# Small molecules in dried unpeeled stems of kava (Piper methysticum) by GC-MS

Whole kava stem with the peel intact was sampled from dried plants of the noble cultivar Loa Leka, grown in Fiji for more than three years. Stems are not the traditional source of the kava drink but contain the same families of kavalactones and chalcones as roots. Acetone extracts were trimethylsilylated and profiled by GC-MS with spectral library annotation.

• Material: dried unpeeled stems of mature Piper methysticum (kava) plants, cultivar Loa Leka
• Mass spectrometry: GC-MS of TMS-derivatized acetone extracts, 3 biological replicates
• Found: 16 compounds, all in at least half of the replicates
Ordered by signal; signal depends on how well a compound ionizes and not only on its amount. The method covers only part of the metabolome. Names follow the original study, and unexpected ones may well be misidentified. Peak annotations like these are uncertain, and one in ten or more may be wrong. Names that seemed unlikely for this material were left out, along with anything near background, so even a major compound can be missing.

molecule	found in
Dihydromethysticin	3/3
Dihydrokavain	3/3
Yangonin	3/3
Bornyl cinnamate	3/3
11-Methoxytetrahydroyangonin	3/3
Desmethoxyyangonin	3/3
Flavokawain A	3/3
Dihydroalatamide	3/3
Flavokawain B	3/3
5,7-Dimethoxyflavanone	3/3
3-Phenylpropanal	2/3
2',4-Dihydroxy-4',6'-dimethoxychalcone or Pinostrobin	3/3
1-(m-Methoxycinnamoyl)pyrrolidine	3/3
Squalene	3/3
Hispidin	3/3
4',7-Di-O-methylnaringenin	3/3

Dihydromethysticin and dihydrokavain head the list, with yangonin, bornyl cinnamate and 11-methoxytetrahydroyangonin next. Flavokawain A is ranked above flavokawain B in this material.